== TG 18:2_35:2 ==

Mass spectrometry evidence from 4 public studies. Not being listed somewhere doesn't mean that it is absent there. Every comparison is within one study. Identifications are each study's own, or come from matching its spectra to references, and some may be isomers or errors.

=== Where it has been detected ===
• blood serum (Homo sapiens): 1 study
• blood plasma (Homo sapiens): 1 study
• breast cancer cell lines (Homo sapiens): 1 study
• EO771 cells (Mus musculus): 1 study

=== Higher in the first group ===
• mouse EO771 breast cancer cells; palmitoleic acid (5 µM, 2 days) vs DMSO: 5.4x (n=3)